# Fecal metabolites in tuberculosis with type 2 diabetes versus tuberculosis alone (negative-ion LC-MS)

Stool from patients with pulmonary tuberculosis and type 2 diabetes was compared with stool from patients with tuberculosis alone, using untargeted reversed-phase LC-MS/MS in negative ion mode. Diabetes raises susceptibility to tuberculosis and is itself associated with changes in gut microbiota.

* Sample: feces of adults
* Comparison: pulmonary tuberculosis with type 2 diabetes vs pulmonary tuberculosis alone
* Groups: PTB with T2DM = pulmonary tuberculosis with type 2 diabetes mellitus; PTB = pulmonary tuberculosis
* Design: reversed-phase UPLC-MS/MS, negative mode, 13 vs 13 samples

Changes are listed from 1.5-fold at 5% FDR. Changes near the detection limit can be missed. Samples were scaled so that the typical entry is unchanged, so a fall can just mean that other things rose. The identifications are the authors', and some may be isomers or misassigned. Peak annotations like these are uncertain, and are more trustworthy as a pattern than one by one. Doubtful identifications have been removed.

Of 82 compounds compared, none was higher and 2 lower in “PTB with T2DM” than in “PTB”.

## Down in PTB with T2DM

| molecule | fold | consistent replicates | q |
| --- | --- | --- | --- |
| Guanosine | 10× | 12/13 | 0.05 |
| His-Leu | 3× | 13/13 | 0.05 |

Guanosine and the dipeptide His-Leu are lower with diabetes. Both are also elevated in tuberculosis alone relative to healthy stool, so the contrast partly reflects high levels in the non-diabetic patients.